Metabolites detected by GC-MS in Staphylococcus aureus Newman cells, with and without 6-seleno-GTP

Staphylococcus aureus strain Newman was grown in tryptic soy broth to mid-exponential phase, either untreated or exposed to 4 µg/mL 6-seleno-GTP, a selenium-substituted analogue of the nucleotide GTP. The study was testing the compound as an antibacterial. Washed cells were extracted with cold aqueous methanol, and the extracts were derivatized and analysed by GC-TOF mass spectrometry. This page lists the compounds identified across all samples together, without amounts.

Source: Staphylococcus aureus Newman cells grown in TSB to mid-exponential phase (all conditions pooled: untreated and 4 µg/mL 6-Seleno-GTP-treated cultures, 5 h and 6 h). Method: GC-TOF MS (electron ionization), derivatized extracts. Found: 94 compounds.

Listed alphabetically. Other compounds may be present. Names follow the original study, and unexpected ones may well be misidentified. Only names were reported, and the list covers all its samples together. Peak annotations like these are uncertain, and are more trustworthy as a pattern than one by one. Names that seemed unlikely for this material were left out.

- 2,3,4-Trihydroxybutanoic acid (tentative)
- 2,4-Dihydroxybutanoic acid
- 2-Aminoadipic acid
- 2-Deoxyribose 5-phosphate
- 2-Hydroxy-3-methylpentanoic acid
- 2-Hydroxyglutaric acid
- 2-Hydroxyisocaproic acid
- 3,4-Dihydroxybutyric acid
- 3-Hydroxy-3-methylglutaric acid
- Adenine
- Adenosine
- Ala-Ala
- Aminomalonic acid
- AMP
- Anthranilic acid
- Arabinose
- Asparagine
- Aspartic acid
- Cellobiose (tentative)
- cis-Aconitic acid
- Citric acid
- Citrulline
- CMP
- Cystathionine
- Cysteine
- Deoxyadenosine
- Erythrulose (tentative)
- Fumaric acid
- Galactonic acid
- Glucosamine
- Glucose
- Glutamic acid
- Gly-Ala
- Glyceric acid
- Glycerol
- Glycine
- Heptadecanoic acid
- Hexosamine
- Homocysteine
- Homoserine
- Hydroxyproline
- Ile-Gly
- Inosine
- Isoleucine
- Leu-Leu
- Leucine
- Lysine
- Malic acid
- Maltose (tentative)
- Mannitol
- Mannitol 6-phosphate
- Methionine
- Methylsuccinic acid
- Mevalonic acid
- Mevalonolactone
- MG 15:0
- MG 16:0
- MG 17:0
- myo-Inositol
- Myristic acid
- N-Acetylaspartic acid
- N-Acetyllysine
- N-Acetylserine
- N-Acetylthreonine
- Nicotinamide
- Nonanoic acid
- Ornithine
- Palmitic acid
- Pentadecanoic acid
- Phenylalanine
- Pro-Ile
- Pro-Val
- Proline
- Pyroglutamic acid
- Pyrophosphate
- Ribose 5-phosphate
- Ser-Leu
- Serine
- Sorbitol
- Stearic acid
- Succinic acid
- Tagatose
- Threonine
- Thymine
- Tryptophan
- Tyrosine
- Uracil
- Urea
- Uridine
- Val-Glu
- Val-Leu
- Val-Val
- Valine
- Xylitol

The identifications are mostly central metabolites: proteinogenic amino acids and several dipeptides, tricarboxylic acid cycle intermediates such as citrate, cis-aconitate, succinate, fumarate and malate, and nucleobases, nucleosides and nucleotides such as adenine, uracil, AMP and CMP. Mannitol and mannitol 6-phosphate fit the mannitol-fermenting metabolism typical of S. aureus. Cells were washed before extraction, but some sugars and amino acids could partly reflect carry-over from the rich medium, and several sugar names are only tentative.